**Cholesterol and cardiolipins in CHO-K1 cells grown in standard medium**

CHO-K1 cells from a culture collection were kept in exponential suspension growth in a standard medium with 8 mM glutamine. Washed cell pellets were extracted for lipids. Cholesterol and cardiolipin, the signature phospholipid of mitochondrial inner membranes, were quantified by reversed-phase LC-MS.

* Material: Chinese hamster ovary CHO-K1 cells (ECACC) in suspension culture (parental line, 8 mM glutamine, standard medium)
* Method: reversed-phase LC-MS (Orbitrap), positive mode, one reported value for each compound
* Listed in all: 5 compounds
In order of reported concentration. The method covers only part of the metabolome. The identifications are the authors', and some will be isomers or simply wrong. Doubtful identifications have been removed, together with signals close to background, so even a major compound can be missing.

1. Cholesterol
2. CL 70:4
3. CL 68:4
4. CL 72:4
5. CL 68:3

The measurement targets just two lipid classes, so cholesterol's dominance reflects this narrow panel and not the whole lipidome. The cardiolipin species detected carry three or four double bonds across four acyl chains, roughly one per chain.